Title: Mannose

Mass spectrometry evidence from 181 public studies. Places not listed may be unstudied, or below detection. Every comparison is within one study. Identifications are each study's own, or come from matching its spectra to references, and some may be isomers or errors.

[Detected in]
• blood plasma (Homo sapiens) | 18 studies
• blood serum (Mus musculus) | 12 studies
• blood serum (Homo sapiens) | 10 studies
• feces (Homo sapiens) | 10 studies
• feces (Mus musculus) | 9 studies
• liver (Mus musculus) | 8 studies
• colon contents (Mus musculus) | 5 studies
• cecal contents (Mus musculus) | 5 studies
• urine (Homo sapiens) | 4 studies
• blood plasma (Mus musculus) | 4 studies
• cecal contents (Gallus gallus) | 3 studies
• heart (Mus musculus) | 3 studies
• gastrocnemius muscle (Mus musculus) | 3 studies
• blood serum (Rattus norvegicus) | 3 studies
• breast milk (Homo sapiens) | 2 studies
• quadriceps muscle (Mus musculus) | 2 studies
• cultured cells (Saccharomyces cerevisiae) | 2 studies
• blood serum (Sus scrofa) | 2 studies
• cultured cells (Alexandrium sp.) | 1 study
• cultured cells (Amphidinium sp.) | 1 study
• root (Arabidopsis thaliana) | 1 study
• leaf (Arabidopsis thaliana) | 1 study
• aerial parts (Arabidopsis thaliana) | 1 study
• conidia (Aspergillus nidulans) | 1 study
• taproot (Beta vulgaris) | 1 study
• midgut (Bombyx mori) | 1 study
• whole organism (Bombyx mori) | 1 study
• feces (Bos taurus) | 1 study
• rectal contents (Bos taurus) | 1 study
• milk (Bos taurus) | 1 study
• leaf (Bougainvillea spectabilis) | 1 study
• guard cells (Brassica napus) | 1 study
• cultured cells (Candida glabrata) | 1 study
• skin (Capra hircus) | 1 study
• cultured cells (Chaetoceros sp.) | 1 study
• pistil (Clematis) | 1 study
• leaf (Cucumis sativus) | 1 study
• cultured cells (Ditylum sp.) | 1 study
• whole body (Drosophila melanogaster) | 1 study
• head (Drosophila melanogaster) | 1 study
• cultured cells (Dunaliella sp.) | 1 study
• intestine (Eleutheronema tetradactylum) | 1 study
• cultured cells (Emiliania huxleyi) | 1 study
• blood plasma (Equus caballus) | 1 study
• feces (Felis catus) | 1 study
• ileal contents (Gallus gallus) | 1 study
• seminal plasma (Gallus gallus) | 1 study
• fruit flesh (Garcinia mangostana) | 1 study
• liver (Homo sapiens) | 1 study
• Huh7 cells (Homo sapiens) | 1 study
• H1792 cells (Homo sapiens) | 1 study
• diabetic foot ulcer (Homo sapiens with Staphylococcus aureus) | 1 study
• cerebrospinal fluid (Homo sapiens) | 1 study
• bronchial epithelial lining fluid (Homo sapiens) | 1 study
• nasal lavage fluid (Homo sapiens) | 1 study
• sputum (Homo sapiens) | 1 study
• Ramos cells (Homo sapiens) | 1 study
• PC-3M cells (Homo sapiens) | 1 study
• skin (Homo sapiens) | 1 study
• patient-derived xenograft tumor (Homo sapiens with Mus musculus) | 1 study
• breast tumor (Homo sapiens) | 1 study
• meconium (Homo sapiens) | 1 study
• oropharynx (Homo sapiens) | 1 study
• uterine fluid (Homo sapiens) | 1 study
• HSC-3 cells (Homo sapiens) | 1 study
• glioblastoma xenograft (Homo sapiens with Mus musculus) | 1 study
• THP-1 cells (Homo sapiens) | 1 study
• pancreas (Homo sapiens) | 1 study
• ISE6 cells (Ixodes scapularis) | 1 study
• ISE6 cells (Ixodes scapularis with Anaplasma phagocytophilum) | 1 study
• ISE6 cells (Ixodes scapularis with Borrelia burgdorferi) | 1 study
• ISE6 cells (Ixodes scapularis with Rickettsia buchneri) | 1 study
• bud (Lycium barbarum) | 1 study
• feces (Manis javanica with Manis pentadactyla) | 1 study
• seed (Medicago truncatula) | 1 study
• cultured cells (Microchloropsis gaditana) | 1 study
• duodenal contents (Mus musculus) | 1 study
• jejunal contents (Mus musculus) | 1 study
• ileal contents (Mus musculus) | 1 study
• feces (Mus musculus with Chlamydia muridarum) | 1 study
• lung (Mus musculus) | 1 study
• intestinal contents (Mus musculus) | 1 study
• intestinal contents (Mus musculus with Escherichia coli) | 1 study
• epididymal white adipose tissue (Mus musculus) | 1 study
• skeletal muscle (Mus musculus) | 1 study
• visceral white adipose tissue (Mus musculus) | 1 study
• embryonic stem cells (Mus musculus) | 1 study
• prostate (Mus musculus) | 1 study
• placenta (Mus musculus) | 1 study
• fetal serum (Mus musculus) | 1 study
• striatum (Mus musculus) | 1 study
• brain (Mus musculus) | 1 study
• leaf (Nicotiana tabacum) | 1 study
• liver (Oncorhynchus mykiss) | 1 study
• head kidney monocytes/macrophages (Oreochromis niloticus) | 1 study
• longissimus dorsi muscle (Oryctolagus cuniculus) | 1 study
• grain (Oryza sativa) | 1 study
• fruit (Panax ginseng) | 1 study
• cultured cells (Phaeodactylum tricornutum) | 1 study
• leaf (Pisum sativum) | 1 study
• cultured cells (Prymnesium sp.) | 1 study
• thallus (Ramalina farinacea) | 1 study
• colon (Rattus norvegicus) | 1 study
• cecal content (Rattus norvegicus) | 1 study
• urine (Rattus norvegicus) | 1 study
• left ventricle (Rattus norvegicus) | 1 study
• feces (Rattus norvegicus) | 1 study
• kidney (Rattus norvegicus) | 1 study
• lung (Rattus norvegicus) | 1 study
• intestine (Seriola dumerili) | 1 study
• ovary (Solanum lycopersicum) | 1 study
• cultured cells (Staphylococcus aureus) | 1 study
• cultured cells (Streptococcus pneumoniae) | 1 study
• embryo (Strongylocentrotus purpuratus) | 1 study
• heart (Sus scrofa) | 1 study
• cultured cells (Synechococcus sp.) | 1 study
• cultured cells (Thalassiosira sp.) | 1 study
• bloodstream form (Trypanosoma brucei) | 1 study
• leaf (Undaria pinnatifida) | 1 study
• salt marsh sediment (microbial community) | 1 study
• grassland soil (microbial community) | 1 study
• compost (microbial community) | 1 study
• rhizosphere soil (microbial community with Saposhnikovia divaricata) | 1 study
• rhizosphere (microbial community) | 1 study
• rhizosphere soil (microbial community) | 1 study
• supragingival dental plaque (microbial community with Homo sapiens) | 1 study
• rhizosphere soil (microbial community with Glycine max) | 1 study

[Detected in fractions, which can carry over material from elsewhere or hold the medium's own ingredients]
• cultured cells, extracellular vesicles (Alicyclobacillus acidoterrestris) | 1 study
• root apoplastic fluid, culture medium (Brassica rapa with Pseudomonas sp.) | 1 study
• PANC-1 cells, culture medium (Homo sapiens) | 1 study
• MSIE cells, culture medium (Mus musculus) | 1 study
• cultured cells, culture medium (Streptomyces sp. HU2014) | 1 study

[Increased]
• transplant recipients at acute GVHD onset vs healthy sibling donors [human EDTA blood plasma from adults in HLA-identical sibling stem cell transplant pairs]: 1.5x (n=26)
• stroke ipsilateral vs sham, 8 weeks [brain tissue (cortex, hippocampus and thalamus) of male C57BL/6J mice]: 3.2x (n=6)
• ASN2 deletion vs wild type, both 3 h in DMEM [Candida glabrata cells incubated in DMEM]: 1.9x (n=6)
• sodium butyrate vs saline for 2 weeks, both after hypoxic-ischemic brain damage [colonic and rectal feces of neonatal Wistar rats]: 2.9x (n=6)
• 56 days (pod filling) vs 42 days (flowering), uninoculated [youngest fully developed leaves of pea (Pisum sativum cv. Finale) plants grown under phosphate deficiency]: 2.7x (n=6)
• postnatal day 56 vs postnatal day 21, vehicle-treated [liver of C57BL/6 mice]: 1.7x (n=6)
• 120 d storage at 5 °C vs at harvest [taproots of greenhouse-grown sugarbeet (Beta vulgaris) plants]: 2x (n=6)
• 40 d storage at 12 °C vs at harvest [taproots of greenhouse-grown sugarbeet (Beta vulgaris) plants]: 2.4x (n=6)
• 120 d storage at 12 °C vs at harvest [taproots of greenhouse-grown sugarbeet (Beta vulgaris) plants]: 4.5x (n=6)
• storage at 12 °C vs 5 °C, both for 40 d [taproots of greenhouse-grown sugarbeet (Beta vulgaris) plants]: 1.6x (n=6)
• storage at 12 °C vs 5 °C, both for 120 d [taproots of greenhouse-grown sugarbeet (Beta vulgaris) plants]: 1.9x (n=6)

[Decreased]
• Envigo (hyperparasitemia-susceptible) vs Jackson (resistant) vendor mice [cecal content of 7-week-old female C57BL/6 mice]: 1.9x (n=6)
• acid stress at pH 2.5 vs control at pH 4.0 [exosomes (extracellular vesicles) isolated from cultures of Alicyclobacillus acidoterrestris DSM 3922]: 4.3x (n=4)
• hypoxic-ischemic brain damage vs sham surgery, both given saline [colonic and rectal feces of neonatal Wistar rats]: 4.3x (n=6)
• antibiotic treatment vs untreated [feces of female C57BL/6J mice]: 2.5x (n=8)
• glucose deprivation (14 h) vs high glucose [human HSC-3 oral squamous cell carcinoma cells]: 3.4x (n=5)
• enolase (los2) mutant vs wild type [mature rosette leaves of 35-day-old Arabidopsis thaliana Col-0 plants grown in short days]: 6.3x (n=6)
• PDAC tumor vs non-tumor pancreatic tissue [pancreatic tissue from patients with pancreatic ductal adenocarcinoma]: 1.9x (n=33)
• KMT9α siRNA knockdown vs control siRNA (72 h) [human PC-3M prostate cancer cells]: 17x (n=6)
• Hi-MYC vs wild type, both on control diet [dorsolateral prostate lobes of 24-week-old FVB mice]: 8.5x (n=6)
• Hi-MYC vs wild type, both on high-fat diet [dorsolateral prostate lobes of 24-week-old FVB mice]: 9.1x (n=6)
• clenbuterol (5 days) vs regular water, both overnight fasted [quadriceps muscle of adult male C57BL/6NTac mice]: 2.4x (n=7)
• acute wound edge day 7 vs unwounded skin [skin biopsies from the lower leg of older human adults]: 1.7x (n=13)
• acute wound edge day 7 vs day 1 [skin biopsies from the lower leg of older human adults]: 1.6x (n=13)